Title: TG 18:1_36:2

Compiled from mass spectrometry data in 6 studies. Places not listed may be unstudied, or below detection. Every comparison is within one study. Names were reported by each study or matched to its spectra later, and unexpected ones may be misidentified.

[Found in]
  N/TERT-1 cells (Homo sapiens)  1 study
  786-O xenograft tumor (Homo sapiens with Mus musculus)  1 study
  blood serum (Homo sapiens)  1 study
  blood plasma (Homo sapiens)  1 study
  breast cancer cell lines (Homo sapiens)  1 study
  EO771 cells (Mus musculus)  1 study

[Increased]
  EDTA blood plasma of adults | acute COVID-19 (at hospital admission) vs healthy controls | 2.1× (n=28)
  EDTA blood plasma of adults | 6 months after COVID-19 hospitalization vs healthy controls | 1.9× (n=28)
  mouse EO771 breast cancer cells | palmitoleic acid (5 µM, 2 days) vs DMSO | 3.3× (n=3)